Metabolites detected in heads of fasted male Drosophila melanogaster on a cornmeal diet

Adult male w1118CS fruit flies kept on standard cornmeal food (about 5% sucrose) were fasted for 18–24 h with only water and then offered plain agar for an hour. The flies were frozen in liquid nitrogen and their heads separated by sieving, then profiled by untargeted LC-MS/MS covering polar metabolites and lipids. A whole head contains the brain together with the compound eyes, cuticle, muscle and some fat body.

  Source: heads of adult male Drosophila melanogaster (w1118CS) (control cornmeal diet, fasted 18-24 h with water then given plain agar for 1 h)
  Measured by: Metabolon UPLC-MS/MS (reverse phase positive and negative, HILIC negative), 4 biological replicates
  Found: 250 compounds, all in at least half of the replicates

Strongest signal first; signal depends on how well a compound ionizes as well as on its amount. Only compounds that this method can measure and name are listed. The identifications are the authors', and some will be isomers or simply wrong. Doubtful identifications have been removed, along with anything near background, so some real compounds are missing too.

rank	compound	found_in
1	Palmitic acid	4/4
2	Phosphocholine	4/4
3	Proline	4/4
4	Histidine	4/4
5	Arginine	4/4
6	Methionine sulfoxide	4/4
7	Alanine	4/4
8	Glucose	4/4
9	Glutamine	4/4
10	Succinic acid	4/4
11	Oleic acid or Vaccenic acid	4/4
12	Taurine	4/4
13	Phosphoethanolamine	4/4
14	Glutamic acid	4/4
15	Leucine	4/4
16	Malic acid	4/4
17	Myristic acid	4/4
18	Linoleic acid	4/4
19	Glycerophosphoethanolamine	4/4
20	Isoleucine	4/4
21	Palmitoleic acid	4/4
22	Phenylalanine	4/4
23	Ornithine	4/4
24	Choline	4/4
25	GABA	4/4
26	Lysine	4/4
27	Carnitine	4/4
28	Glycerophosphocholine	4/4
29	beta-Alanine	4/4
30	alpha-Linolenic acid or gamma-Linolenic acid	4/4
31	Methionine	4/4
32	Lauric acid	4/4
33	Pantothenic acid	4/4
34	Serine	4/4
35	Aspartic acid	4/4
36	Pyroglutamic acid	4/4
37	Histamine	4/4
38	Valine	4/4
39	Lactic acid	4/4
40	Threonine	4/4
41	Pentadecanoic acid	4/4
42	2-Hydroxyglutaric acid	4/4
43	Arachidic acid	4/4
44	Glycine	4/4
45	Phosphate	4/4
46	Inosine	4/4
47	Citrulline	4/4
48	Threonic acid	4/4
49	Benzoic acid	4/4
50	Thioproline	4/4
51	Allantoin	4/4
52	N-Acetylaspartic acid	4/4
53	N-Methylalanine	4/4
54	AMP	4/4
55	Tryptophan	4/4
56	LPE 18:0	4/4
57	15-Methylpalmitic acid	4/4
58	PE 16:0_18:1	4/4
59	Asparagine	4/4
60	Adenine	4/4
61	Citric acid	4/4
62	Maltose	4/4
63	Glycerol 3-phosphate	4/4
64	1-Methylhistidine	4/4
65	PE 18:0_18:2	4/4
66	myo-Inositol	4/4
67	Glyceric acid	4/4
68	gamma-Glu-Gln	4/4
69	Gluconic acid	4/4
70	Adenosine	4/4
71	FA 14:1	4/4
72	Betaine	3/4
73	PC 16:0_18:2	4/4
74	PE 16:0_18:2	4/4
75	13-Methylmyristic acid	4/4
76	Fumaric acid	4/4
77	CAR 2:0	4/4
78	LPE 18:1	4/4
79	PE 18:2_18:2	4/4
80	LPE 16:0	4/4
81	PE 18:1_18:1	4/4
82	Kynurenine	4/4
83	PE 18:1_18:2	4/4
84	LPE 18:2	4/4
85	Cysteine	4/4
86	PC 16:0_18:1	4/4
87	Uracil	4/4
88	gamma-Glu-Ala	4/4
89	FA 17:1	4/4
90	2-Oxoglutaric acid	4/4
91	PC 18:1_18:2	4/4
92	Malonic acid	4/4
93	Uric acid	4/4
94	PC 16:0_16:1	4/4
95	Sarcosine	4/4
96	Nicotinamide riboside	4/4
97	Kynurenic acid	4/4
98	PC 18:2_18:2	4/4
99	N-Acetylglutamic acid	4/4
100	PC 16:1_18:1	4/4
101	PC 16:1_16:1	4/4
102	Glycerol	4/4
103	GMP	4/4
104	Uridine	4/4
105	Cytidine	4/4
106	PC 18:0_18:2	4/4
107	PE 18:0_18:1	4/4
108	N-Acetylarginine	4/4
109	Nonadecanoic acid	4/4
110	Pipecolic acid	4/4
111	PC 16:1_18:2	4/4
112	Erythronic acid	4/4
113	Sucrose	4/4
114	LPC 18:2	4/4
115	Mannitol or Sorbitol	4/4
116	Glucuronic acid	4/4
117	LPC 16:0	4/4
118	N-Acetylglutamine	4/4
119	Gulonic acid	4/4
120	NMN	4/4
121	3-Hydroxymyristic acid	4/4
122	Tyrosine	4/4
123	LPC 16:1	4/4
124	13-HODE or 9-HODE	4/4
125	PC 16:0_16:0	4/4
126	NAD+	4/4
127	Xanthine	4/4
128	N-Acetylserine	4/4
129	Pyruvic acid	4/4
130	Panose	4/4
131	Aconitic acid	4/4
132	ADMA or SDMA	4/4
133	FA 20:1	4/4
134	Azelaic acid	4/4
135	PC 18:1_18:1	4/4
136	Imidazoleacetic acid	4/4
137	3-Hydroxy-3-methylglutaric acid	4/4
138	Glutathione	4/4
139	PS 18:1_18:1	4/4
140	Nicotinic acid	4/4
141	Arabitol or Xylitol	4/4
142	LPC 18:1	4/4
143	Cystine	4/4
144	3-Hydroxyhexadecanoic acid	3/4
145	Guanosine	4/4
146	Ascorbic acid	4/4
147	Pyridoxal	4/4
148	Spermidine	4/4
149	FA 12:1	4/4
150	N6,N6,N6-Trimethyllysine	3/4
151	Nicotinamide	4/4
152	LPC 18:0	4/4
153	PC 16:0_18:3	4/4
154	MG 18:1	4/4
155	Pyridoxamine	4/4
156	Homoserine	3/4
157	3-Phosphoglyceric acid	4/4
158	Cer 18:1;O2/16:0	4/4
159	Adipic acid	3/4
160	PI 18:1_18:2	4/4
161	PC 18:0_18:1	4/4
162	Cystathionine	4/4
163	Fructose	2/4
164	Glycerophosphoinositol	4/4
165	CDP-ethanolamine	4/4
166	Trigonelline	3/4
167	Isomaltose	3/4
168	LPI 18:2	4/4
169	4-Guanidinobutanoic acid	4/4
170	N5-Acetylornithine	4/4
171	trans-4-Hydroxyproline	4/4
172	Oxaloacetic acid	4/4
173	MG 18:2	4/4
174	gamma-Glu-His	4/4
175	4-Hydroxybenzoic acid	3/4
176	UDP-N-acetylglucosamine	4/4
177	3-Hydroxydecanoic acid	4/4
178	Ethylmalonic acid	4/4
179	Glycerophosphoglycerol	4/4
180	3-Hydroxybutyrylcarnitine	4/4
181	MG 16:1	3/4
182	N-Acetylhistidine	4/4
183	3-Ureidopropionic acid	4/4
184	LPS 18:2	4/4
185	Ribulose or Xylulose	4/4
186	PC 18:2_18:3	4/4
187	3-Hydroxydodecanoic acid	4/4
188	N-Acetylmethionine sulfoxide	4/4
189	PC 16:0_18:0	4/4
190	3-Aminoisobutyric acid	2/4
191	Xanthosine	4/4
192	Glutathione disulfide	4/4
193	9,10-DiHOME	4/4
194	Glutaric acid	3/4
195	12,13-DiHOME	4/4
196	2-Methylcitric acid or Homocitric acid	4/4
197	Suberic acid	3/4
198	Orotic acid	4/4
199	Dodecanedioic acid	4/4
200	Hexadecanedioic acid	4/4
201	5'-Methylthioadenosine	4/4
202	CAR 18:0	3/4
203	LPS 18:1	4/4
204	Tetradecanedioic acid	4/4
205	CMP	4/4
206	N-Acetyltaurine	4/4
207	gamma-Glu-Glu	4/4
208	Phosphoenolpyruvic acid	4/4
209	N-Acetylmethionine	4/4
210	4-Pyridoxic acid	4/4
211	Sphingosine	4/4
212	Ribose	3/4
213	FA 20:2	3/4
214	Xanthurenic acid	4/4
215	Maltotriose	2/4
216	LPG 16:0	4/4
217	PC 16:1_18:3	4/4
218	Biotin	3/4
219	Isoxanthopterin	4/4
220	DG 18:1_18:2	3/4
221	3-Hydroxyoctanoic acid	4/4
222	Sebacic acid	3/4
223	2-Hydroxydecanoic acid	3/4
224	Sedoheptulose 7-phosphate	3/4
225	Argininosuccinic acid	3/4
226	CDP-choline	3/4
227	N-Acetylasparagine	3/4
228	LPC 18:3	2/4
229	IMP	2/4
230	Pterin	4/4
231	CAR 16:0	3/4
232	FAD	4/4
233	LPG 18:2	2/4
234	Fructose 1,6-bisphosphate or Glucose 1,6-bisphosphate or Inositol bisphosphate	3/4
235	Sphinganine	2/4
236	N6-Carboxymethyllysine	2/4
237	N-Acetylthreonine	2/4
238	Ergothioneine	2/4
239	beta-Sitosterol	2/4
240	Pantetheine 4'-phosphate	3/4
241	Imidazolelactic acid	2/4
242	Thymidine	4/4
243	S-Adenosylhomocysteine	3/4
244	Biopterin	3/4
245	Pseudouridine	2/4
246	Lanthionine	2/4
247	Oleoyl ethanolamide	2/4
248	Mevalonic acid	2/4
249	N-Acetylhistamine	2/4
250	Capryloylglycine	2/4

Free palmitic acid, phosphocholine, proline and histidine give the strongest signals. Histamine, the neurotransmitter of insect photoreceptors, and GABA are both detected, as expected for tissue that holds eyes and brain. Signal strength depends on how well each compound ionizes, so ranks across chemical classes are only a rough guide to amount.